**His-Pro**

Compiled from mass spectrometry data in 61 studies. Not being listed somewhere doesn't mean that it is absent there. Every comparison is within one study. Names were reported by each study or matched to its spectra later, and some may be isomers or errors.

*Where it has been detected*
• feces (Mus musculus) | 11 studies
• feces (Homo sapiens) | 10 studies
• colon contents (Mus musculus) | 4 studies
• cecal contents (Mus musculus) | 3 studies
• saliva (Homo sapiens) | 2 studies
• intestinal contents (Larimichthys crocea) | 2 studies
• liver (Mus musculus) | 2 studies
• intestinal contents (Acrossocheilus fasciatus) | 1 study
• salivary gland (Aedes aegypti) | 1 study
• feces (Andrias davidianus) | 1 study
• whole larva (Bombyx mori) | 1 study
• jejunal contents (Bos taurus) | 1 study
• feces (Bos taurus) | 1 study
• hindgut (Cyprinus carpio) | 1 study
• hindgut (Cyprinus carpio with Aeromonas hydrophila) | 1 study
• cecal contents (Gallus gallus) | 1 study
• leaf (Glycine max) | 1 study
• root (Glycine max) | 1 study
• seed (Glycine max) | 1 study
• stem (Glycine max) | 1 study
• AGS cells (Homo sapiens) | 1 study
• HepaRG cells (Homo sapiens) | 1 study
• semen (Homo sapiens) | 1 study
• blood serum (Homo sapiens) | 1 study
• blood serum (Mus musculus) | 1 study
• heart (Mus musculus) | 1 study
• hepatocellular carcinoma (Mus musculus) | 1 study
• feces (Mus musculus with Limosilactobacillus fermentum) | 1 study
• intestine (Mus musculus) | 1 study
• colonic contents (Mus musculus) | 1 study
• gut contents (Mus musculus) | 1 study
• longissimus dorsi muscle (Oryctolagus cuniculus) | 1 study
• colon contents (Sus scrofa) | 1 study

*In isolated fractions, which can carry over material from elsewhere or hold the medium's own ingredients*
• cell suspension culture, soluble fraction (Arabidopsis thaliana) | 1 study
• cultured cells, culture medium (Enterococcus faecium) | 1 study
• cultured cells, culture medium (Gordonia sp. HAEJ-1) | 1 study
• cultured cells, culture medium (Leucobacter sp. HA-1 with Gordonia sp. HAEJ-1) | 1 study
• hydroponic culture solution, root exudates (Pseudostellaria heterophylla) | 1 study
• hydroponic culture solution, root exudates (Pseudostellaria heterophylla with Peucedanum praeruptorum) | 1 study
• cultured cells, extracellular vesicles (Shewanella oneidensis) | 1 study

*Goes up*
• LB broth culture supernatant for Sphingomonas paucimobilis | Sphingomonas paucimobilis-conditioned vs uninoculated LB medium | 4.7-fold (n=3)
• culture supernatants of vaginal bacteria | co-culture with Lactobacillus crispatus vs Gardnerella vaginalis alone | 3-fold (n=3)

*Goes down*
• feces of mice | DSS-induced colitis vs healthy | 1.6-fold (n=9)
• feces of male C57BL/6J mice | cefaclor exposure vs no antibiotic | 1.8-fold (n=10)
• roots of Glycine max plants at 85 days | high-protein low-oil substitution line vs Suinong14 | 17-fold (n=6)